Title: Polar metabolites of untreated human RPTEC/TERT1 proximal tubule cells after one day, positive-ion LC-MS

Human RPTEC/TERT1 cells are telomerase-immortalized renal proximal tubule epithelial cells. Here they were differentiated into tight monolayers on permeable inserts in serum-free defined medium. They were then kept in control medium for one day, forming the untreated baseline of a study on the nephrotoxin chloroacetaldehyde. Washed cells were extracted in cold methanol, and the extracts were analysed by reversed-phase LC-MS in positive ion mode against reference standards.

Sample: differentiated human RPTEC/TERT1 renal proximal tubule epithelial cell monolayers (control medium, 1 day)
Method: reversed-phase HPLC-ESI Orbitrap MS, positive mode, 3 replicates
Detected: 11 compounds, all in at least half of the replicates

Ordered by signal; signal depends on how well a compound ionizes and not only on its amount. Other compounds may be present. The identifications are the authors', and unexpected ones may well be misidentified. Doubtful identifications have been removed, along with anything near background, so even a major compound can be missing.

1. Glycerophosphocholine
2. Aspartic acid
3. Glutathione
4. Leucine
5. Isoleucine
6. Tyrosine
7. Pyroglutamic acid
8. Glutathione disulfide
9. Carnitine
10. Pantothenic acid
11. Asparagine

Glycerophosphocholine gives the strongest signal; it is a well-known organic osmolyte of kidney cells and also a product of phosphatidylcholine breakdown. Reduced glutathione ranks high, with its disulfide and pyroglutamic acid also detected; the latter can partly form from glutamine or glutamate in the ion source. Electrospray response differs between compounds, so the ranking does not directly reflect concentrations.